Leaf metabolites of northern (Zhejiang) versus southern (Fujian) Kandelia obovata seedlings at 8 °C, negative-mode LC-MS

Kandelia obovata is a mangrove whose northern limit is set by low temperature. Seedlings were raised from hypocotyls collected at Wenzhou, Zhejiang (northern) and Quanzhou, Fujian (southern), and grown together for 19 months in a common garden in Shanghai. Both were then subjected to a simulated cold wave in incubators. This comparison contrasts mature leaves of the two provenances at the first, 8 °C, stage, profiled by untargeted reverse-phase LC-MS in negative ion mode.

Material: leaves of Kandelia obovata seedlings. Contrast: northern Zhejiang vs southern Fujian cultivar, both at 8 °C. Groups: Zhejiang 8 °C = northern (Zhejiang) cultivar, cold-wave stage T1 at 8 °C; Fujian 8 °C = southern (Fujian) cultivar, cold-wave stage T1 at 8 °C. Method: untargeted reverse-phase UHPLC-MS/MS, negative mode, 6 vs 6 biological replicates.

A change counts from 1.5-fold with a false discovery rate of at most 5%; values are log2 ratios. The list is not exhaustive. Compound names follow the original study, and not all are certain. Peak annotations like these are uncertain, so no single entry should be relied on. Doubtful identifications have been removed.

Of 58 compounds tested, 1 was higher and none lower in “Zhejiang 8 °C” than in “Fujian 8 °C”.

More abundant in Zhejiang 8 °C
Aspartic acid: +0.7, q=0.04.

Aspartate is modestly higher in the northern Zhejiang plants. Because the plants come from separate wild populations, the difference reflects provenance and not a single genetic change.